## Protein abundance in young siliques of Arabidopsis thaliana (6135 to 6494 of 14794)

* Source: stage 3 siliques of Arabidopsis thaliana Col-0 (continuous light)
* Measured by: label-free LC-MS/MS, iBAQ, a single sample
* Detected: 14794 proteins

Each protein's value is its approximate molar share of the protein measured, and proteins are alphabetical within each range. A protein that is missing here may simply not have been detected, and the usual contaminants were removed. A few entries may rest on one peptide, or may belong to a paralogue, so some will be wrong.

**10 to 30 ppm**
Gene name	Protein
A39	Aspartic proteinase 39
ABCB20	ABC transporter B family member 20
ABIL1	Protein ABIL1
ACR3	ACT domain-containing protein ACR3
ADT5	Arogenate dehydratase 5, chloroplastic
AHL	3',5'-bisphosphate nucleotidase AHL
AHL14	AT-hook motif nuclear-localized protein 14
AHL20	AT-hook motif nuclear-localized protein 20
AIG2LD	AIG2-like protein D
ALKBH10B	RNA demethylase ALKBH10B
APR3	5'-adenylylsulfate reductase 3, chloroplastic
APY6	Probable apyrase 6
ARD4	Acireductone dioxygenase 4
ARP5	Actin-related protein 5
ASK1	Shaggy-related protein kinase alpha
At1g05910	ATPase family AAA domain-containing protein At1g05910
At1g06260	Cysteine proteinases superfamily protein
At1g07450	Tropinone reductase homolog At1g07450
At1g07840	AT1G07840 protein
At1g09900	Pentatricopeptide repeat-containing protein At1g09900
At1g16560	Post-GPI attachment to proteins factor 3
At1g18180	3-oxo-5-alpha-steroid 4-dehydrogenase (DUF1295)
At1g18850	Uncharacterized protein
At1g20410	tRNA pseudouridine(55) synthase
At1g23460	endo-polygalacturonase
At1g25510	Eukaryotic aspartyl protease family protein
At1g27430	GYF domain-containing protein
At1g28510	(thale cress) hypothetical protein
At1g30680	Twinkle homolog protein, chloroplastic/mitochondrial
At1g32160	At1g32160/F3C3_6
At1g33600	Leucine-rich repeat (LRR) family protein
At1g35220	FAM91 carboxy-terminus protein
At1g36280	Adenylosuccinate lyase
At1g44130	Aspartic proteinase Asp1
At1g44810	Probable transcription factor At1g44810
At1g45150	Alpha-1,6-mannosyl-glycoprotein 2-beta-N-acetylglucosaminyltransferase
At1g47640	BOS complex subunit TMEM147
AT1G48550	
At1g52320	Kinesin-like protein
At1g53120	RNA-binding S4 domain-containing protein
At1g53430	Probable LRR receptor-like serine/threonine-protein kinase At1g53430
At1g54610	Probable serine/threonine-protein kinase At1g54610
At1g56290	CwfJ-like family protein
AT1G61980	
AT1G61990	
At1g67250	(thale cress) hypothetical protein
At1g68070	RING-type E3 ubiquitin transferase
At1g68185	Ubiquitin-like superfamily protein
At1g69210	(thale cress) hypothetical protein
At1g71810	Uncharacterized aarF domain-containing protein kinase At1g71810, chloroplastic
At1g72740	Telomere repeat-binding factor 5
At1g73110	Ribulose bisphosphate carboxylase/oxygenase activase, chloroplastic
At1g73240	Nucleoporin protein Ndc1-Nup protein
At1g73820	RNA polymerase II subunit A C-terminal domain phosphatase SSU72
At1g75030	TLP-3
At1g75140	Uncharacterized membrane protein At1g75140
At1g75220	Sugar transporter ERD6-like 6
At1g77520	At1g77520
At1g78200	Probable protein phosphatase 2C 17
AT1G78880	
AT2G04039	
At2g04690	Pyridoxamine 5'-phosphate oxidase family protein
At2g04900	Transmembrane protein 256 homolog
At2g05250	Uncharacterized protein At2g05250
At2g12400	Uncharacterized protein At2g12400
At2g18245	Alpha/beta-Hydrolases superfamily protein
At2g18400	Putative ribosomal protein L6
At2g20020	CRS2-associated factor 1, chloroplastic
At2g24205	ECA1 gametogenesis related family protein
At2g25482	Prolamin-like protein (DUF784)
At2g25520	Probable sugar phosphate/phosphate translocator At2g25520
At2g30170	Probable protein phosphatase 2C 26
At2g30710	Expressed protein
At2g32850	non-specific serine/threonine protein kinase
At2g35250	NEP-interacting protein, putative (DUF239)
At2g37680	Glucose-induced degradation-like protein
AT2G39851	
At2g40430	Ribosome biogenesis protein NOP53
At2g40815	Calcium-dependent lipid-binding (CaLB domain) family protein
At2g41650	(thale cress) hypothetical protein
At2g41950	At2g41950/T6D20.26
At2g46900	AT2G46900 protein
At3g01160	Pre-rRNA-processing ESF1-like protein
At3g01324	ECA1-like gametogenesis related family protein
At3g01380	GPI ethanolamine phosphate transferase 1
At3g03570	(thale cress) hypothetical protein
At3g05625	At3g05625
At3g05741	Plant invertase/pectin methylesterase inhibitor superfamily protein
At3g07570	Cytochrome b561 and DOMON domain-containing protein At3g07570
At3g09580	(thale cress) hypothetical protein
At3g11230	Protein yippee-like At3g11230
At3g12640	RNA binding (RRM/RBD/RNP motifs) family protein
At3g13990	GBF-interacting protein 1 N-terminal domain-containing protein
At3g16190	Probable inactive nicotinamidase At3g16190
At3g16230	AT3G16230 protein
At3g18230	Uncharacterized protein At3g18230
At3g21600	Senescence/dehydration-associated protein-like protein
At3g44190	FAD/NAD(P)-binding oxidoreductase family protein
AT3G44850	
At3g51070	Probable methyltransferase PMT27
At3g51100	Altered inheritance of mitochondria protein
At3g52050	Uncharacterized protein At3g52050
At3g52570	AT3g52570/F22O6_50
At3g53950	Aldehyde oxidase GLOX
At3g54290	At3g54290
AT3G56010	
At3g56820	AT3g56820/T8M16_150
At3g59630	2-(3-amino-3-carboxypropyl)histidine synthase subunit 2
At4g00165	Putative lipid-binding protein At4g00165
At4g01330	non-specific serine/threonine protein kinase
At4g01560	MEE49
At4g04180	P-loop containing nucleoside triphosphate hydrolases superfamily protein
At4g06599	Ubiquitin-like domain-containing CTD phosphatase
At4g11410	NAD(P)-binding Rossmann-fold superfamily protein
At4g12070	Uncharacterized protein At4g12070/F16J13_140
At4g16510	YbaK/aminoacyl-tRNA synthetase-associated domain-containing protein
At4g16580	Probable protein phosphatase 2C 55
At4g18930	Cyclic phosphodiesterase
At4g21010	Transcription initiation factor IIE subunit beta
At4g23360	Neprosin PEP catalytic domain-containing protein
At4g26450	Uncharacterized protein At4g26450
At4g27595	WEB family protein At4g27595, chloroplastic
At4g32960	BRISC and BRCA1-A complex member 1
At4g33110	S-adenosyl-L-methionine-dependent methyltransferases superfamily protein
At4g33540	Metallo-beta-lactamase family protein
At4g35560	Uncharacterized protein At4g35560
At4g36530	AT4G36530 protein
At4g38660	Thaumatin-like protein
At5g01260	Carbohydrate-binding-like fold
At5g01710	Methyltransferase
At5g03900	Uncharacterized protein At5g03900, chloroplastic
At5g04047	S-protein homolog
At5g05360	At5g05360
At5g06120	ARM repeat superfamily protein
AT5G10200	
At5g12980	Uncharacterized protein At5g12980
At5g13200	GEM-like protein 5
At5g15870	glucan endo-1,3-beta-D-glucosidase
At5g16150	Plastidic glucose transporter 4
At5g16250	Transmembrane protein
At5g16890	Exostosin family protein
At5g16940	Carbon-sulfur lyase
At5g17165	Late embryogenesis abundant protein At5g17165
AT5G23200	
At5g37590	Tetratricopeptide repeat (TPR)-like superfamily protein
AT5G38600	
At5g42660	TOD1/MUCI70 glycosyltransferase-like domain-containing protein
AT5G43400	
At5g44390	Berberine bridge enzyme-like 25
AT5G46840	
At5g47330	Uncharacterized protein
At5g48490	Bifunctional inhibitor/plant lipid transfer protein/seed storage helical domain-containing protein
At5g48840	Pantoate--beta-alanine ligase
At5g49930	Uncharacterized protein At5g49930
At5g51220	Uncharacterized protein At5g51220
At5g52180	Dbj|BAA83359.1
At5g52220	Chromosome transmission fidelity-like protein
At5g53310	(thale cress) hypothetical protein
At5g53650	Transmembrane protein
AT5G54870	
At5g56730	Zinc protease PQQL-like
At5g57000	Uncharacterized protein At5g57000
At5g58200	Phosphoesterase
At5g61330	Uncharacterized protein
At5g61450	P-loop containing nucleoside triphosphate hydrolases superfamily protein
At5g63087	Plant thionin family protein
At5g64480	At5g64480
At5g65860	Protein arginine N-methyltransferase 2
ATJ16	Chaperone protein dnaJ 16
AUXI1	Auxilin-related protein 1
B''DELTA	Probable serine/threonine protein phosphatase 2A regulatory subunit B''delta
B'BETA	Serine/threonine protein phosphatase 2A 57 kDa regulatory subunit B' beta isoform
B'DELTA	Serine/threonine protein phosphatase 2A 55 kDa regulatory subunit B' delta isoform
BAS	Beta-amyrin synthase
BBR	E3 ubiquitin ligase BIG BROTHER-related
BHLH80	Transcription factor bHLH80
BIG1	Brefeldin A-inhibited guanine nucleotide-exchange protein 1
BLI	Protein BLISTER
BZIP29	bZIP transcription factor 29
CAD8	Cinnamyl alcohol dehydrogenase 8
CAMTA3	Calmodulin-binding transcription activator 3
CAMTA5	Calmodulin-binding transcription activator 5
CBSDUF3	DUF21 domain-containing protein At2g14520
CCB1	Protein COFACTOR ASSEMBLY OF COMPLEX C SUBUNIT B CCB1, chloroplastic
CCZ1B	Vacuolar fusion protein CCZ1 homolog B
CHR12	Probable ATP-dependent DNA helicase CHR12
CID7	Polyadenylate-binding protein-interacting protein 7
COI1	Coronatine-insensitive protein 1
COQ5	2-methoxy-6-polyprenyl-1,4-benzoquinol methylase, mitochondrial
CPK32	Calcium-dependent protein kinase 32
CPK8	Calcium-dependent protein kinase 8
CPL2	RNA polymerase II C-terminal domain phosphatase-like 2
CRRSP48	
CRRSP55	Cysteine-rich repeat secretory protein 55
CYP89A9	Cytochrome P450 89A9
CYP95	Peptidyl-prolyl cis-trans isomerase CYP95
DBR4	Double-stranded RNA-binding protein 4
DER2.2	Derlin-2.2
DRP1B	Phragmoplastin DRP1B
DTX13	Protein DETOXIFICATION 13
EB1B	Microtubule-associated protein RP/EB family member 1B
ELF5	Protein EARLY FLOWERING 5
ELM1	Mitochondrial fission protein ELM1
EMB2001	GTP-binding protein At2g22870
EML	Embryogenesis-like protein
ENDO1	Endonuclease 1
ESD4	Ubiquitin-like-specific protease ESD4
EXPA22	Expansin-A22
FIGL1	ATPase family AAA domain-containing protein FIGL1
FMOGS-OX2	Flavin-containing monooxygenase FMO GS-OX2
FMOGS-OX5	Flavin-containing monooxygenase FMO GS-OX5
FRS12	Protein FAR1-RELATED SEQUENCE 12
FTCD-L	Formiminotransferase cyclodeaminase-like protein
FUT12	Putative fucosyltransferase-like protein
GAD1	Glutamate decarboxylase 1
GAD4	Glutamate decarboxylase 4
GDPDL6	Glycerophosphodiester phosphodiesterase GDPDL6
GINT1	Glucosamine inositolphosphorylceramide transferase 1
GNAT9	GCN5-related N-acetyltransferase 9
gpmA2	2,3-bisphosphoglycerate-dependent phosphoglycerate mutase 2
GSTZ1	Glutathione S-transferase Z1
GTE7	Transcription factor GTE7
HAKAI	E3 ubiquitin-protein ligase HAKAI homolog
HCS1	Biotin--protein ligase 1, chloroplastic
HEN1	Small RNA 2'-O-methyltransferase
HMGB10	High mobility group B protein 10
HPTG1	Hydroxyproline O-galactosyltransferase HPGT1
HST1	Protein HASTY 1
HVA22A	HVA22-like protein a
IDD4	Protein indeterminate-domain 4, chloroplastic
ILP1	Transcriptional repressor ILP1
IMK3	Probable leucine-rich repeat receptor-like protein kinase IMK3
ING2	PHD finger protein ING2
INVA	Alkaline/neutral invertase A, mitochondrial
IP5P15	Type II inositol polyphosphate 5-phosphatase 15
IPT9	tRNA dimethylallyltransferase 9
IRX10	Probable beta-1,4-xylosyltransferase IRX10
IRX10L	Probable beta-1,4-xylosyltransferase IRX10L
IRX12	Laccase-4
ISA2	Isoamylase 2, chloroplastic
KAPP	Protein phosphatase 2C 70
KCS8	3-ketoacyl-CoA synthase 8
KINB1	SNF1-related protein kinase regulatory subunit beta-1
LAF3	Protein LONG AFTER FAR-RED 3
LARP1B	La-related protein 1B
LCR17	Defensin-like protein 151
LHW	Transcription factor LHW
LIP1P	Lipoyl synthase, chloroplastic
LON2	Lon protease homolog 2, peroxisomal
LPEAT2	Lysophospholipid acyltransferase LPEAT2
MAPR4	Membrane-associated progesterone-binding protein 4
MED11	Mediator of RNA polymerase II transcription subunit 11
MED18	Mediator of RNA polymerase II transcription subunit 18
MED25	Mediator of RNA polymerase II transcription subunit 25
MED6	Mediator of RNA polymerase II transcription subunit 6
MGP4	UDP-D-xylose:L-fucose alpha-1,3-D-xylosyltransferase MGP4
MINE1	Cell division topological specificity factor homolog, chloroplastic
ML1	Protein MEI2-like 1
MOS1	Protein MODIFIER OF SNC1 1
MPK7	Mitogen-activated protein kinase 7
MRE11	Double-strand break repair protein MRE11
MS3	5-methyltetrahydropteroyltriglutamate--homocysteine methyltransferase 3, chloroplastic
MSBP2	Membrane steroid-binding protein 2
MSRA3	Peptide methionine sulfoxide reductase A3
MTB	N6-adenosine-methyltransferase non-catalytic subunit MTB
NADP-ME3	NADP-dependent malic enzyme 3
NBR1	Protein NBR1 homolog
NDC1	Alternative NAD(P)H-ubiquinone oxidoreductase C1, chloroplastic/mitochondrial
ndhF	NAD(P)H-quinone oxidoreductase subunit 5, chloroplastic
ndhI	NAD(P)H-quinone oxidoreductase subunit I, chloroplastic
NEN2	Protein NEN2
NIR1	Ferredoxin--nitrite reductase, chloroplastic
NLE1	Notchless protein homolog
NMT3	Phosphoethanolamine N-methyltransferase 3
NOB1	RNA-binding NOB1-like protein
NOC3	Nucleolar complex-associated protein 3
NPF6.4	Protein NRT1/ PTR FAMILY 6.4
NRPE5A	DNA-directed RNA polymerase V subunit 5A
NUDT2	Nudix hydrolase 2
NUDT20	Nudix hydrolase 20, chloroplastic
NUF2	Kinetochore protein NUF2 homolog
NUP88	Nuclear pore complex protein NUP88
OFUT14	O-fucosyltransferase 14
OFUT35	O-fucosyltransferase 35
OFUT36	O-fucosyltransferase 36
OM64	Outer envelope protein 64, mitochondrial
OSB4	Protein OSB4, chloroplastic
OXA1	Mitochondrial inner membrane protein OXA1
PA200	Proteasome activator subunit 4
PANK1	Pantothenate kinase 1
PAP9	Probable plastid-lipid-associated protein 9, chloroplastic
PCH2	Pachytene checkpoint protein 2 homolog
PDIL1-5	Protein disulfide isomerase-like 1-5
PEL1	Protein PELOTA 1
PES2	Phytyl ester synthase 2, chloroplastic
PFK4	ATP-dependent 6-phosphofructokinase 4, chloroplastic
PGPS1	CDP-diacylglycerol--glycerol-3-phosphate 3-phosphatidyltransferase 1, chloroplastic/mitochondrial
PNC1	Peroxisomal adenine nucleotide carrier 1
PP2A5	Serine/threonine-protein phosphatase PP2A-5 catalytic subunit
PPC6-1	Probable protein phosphatase 2C 33
PROT2	Proline transporter 2
PTB	Polypyrimidine tract-binding protein homolog 1
PTI13	PTI1-like tyrosine-protein kinase 3
PVA43	Vesicle-associated protein 4-3
PXC3	Leucine-rich repeat receptor-like tyrosine-protein kinase PXC3
RAF20	RAF-like serine/threonine-protein kinase 20
RAP	RAP domain-containing protein, chloroplastic
RBL2	RHOMBOID-like protein 2
RFS5	Probable galactinol--sucrose galactosyltransferase 5
RH57	DEAD-box ATP-dependent RNA helicase 57
RIC7	
RID2	18S rRNA (guanine-N(7))-methyltransferase RID2
RPP8	Disease resistance protein RPP8
rps12-A	Small ribosomal subunit protein uS12cz/uS12cy
RPSaB	Small ribosomal subunit protein uS2y
SAC3A	SAC3 family protein A
SBT4.13	Subtilisin-like protease SBT4.13
SCPL21	Serine carboxypeptidase-like 21
SCYL2B	SCY1-like protein 2 B
SDH7A	Succinate dehydrogenase subunit 7A, mitochondrial
SEC61G3	Protein transport protein Sec61 subunit gamma-3
SOT17	Cytosolic sulfotransferase 17
SPH3	S-protein homolog 3
SPL9	Squamosa promoter-binding-like protein 9
SQE3	Squalene epoxidase 3
STN8	Serine/threonine-protein kinase STN8, chloroplastic
STP4	Sugar transport protein 4
STR10	Rhodanese-like domain-containing protein 10
SUVH6	Histone-lysine N-methyltransferase, H3 lysine-9 specific SUVH6
SUVH9	Histone-lysine N-methyltransferase family member SUVH9
TAA1	L-tryptophan--pyruvate aminotransferase 1
TAR2	Tryptophan aminotransferase-related protein 2
TBL37	Protein trichome birefringence-like 37
TFCC	Tubulin-folding cofactor C
TGD1	Protein TRIGALACTOSYLDIACYLGLYCEROL 1, chloroplastic
THIM	Hydroxyethylthiazole kinase
TMKL1	Putative kinase-like protein TMKL1
TOM2AH1	Tetraspanin-20
TOPP8	Serine/threonine-protein phosphatase PP1 isozyme 8
TPS6	Alpha,alpha-trehalose-phosphate synthase [UDP-forming] 6
TRZ1	tRNase Z TRZ1
TRZ2	tRNase Z TRZ2, chloroplastic
TSO2	Ribonucleoside-diphosphate reductase small chain C
TTL3	Inactive TPR repeat-containing thioredoxin TTL3
TYRDC	Tyrosine decarboxylase 2
UGT71D1	UDP-glycosyltransferase 71D1
UGT73B4	UDP-glycosyltransferase 73B4
UGT74C1	UDP-glycosyltransferase 74C1
ULP2B	Probable ubiquitin-like-specific protease 2B
UMK1	Probable UMP-CMP kinase 1
UNE12	Transcription factor UNE12
UPF3	Regulator of nonsense transcripts UPF3
USPL1	BURP domain protein USPL1
UTR6	CMP-sialic acid transporter 3
VCC	Protein VASCULATURE COMPLEXITY AND CONNECTIVITY
VIP5	Protein RTF1 homolog
VSR3	Vacuolar-sorting receptor 3
WDL2	Protein WVD2-like 2
XCP1	Cysteine protease XCP1
XTH8	Probable xyloglucan endotransglucosylase/hydrolase protein 8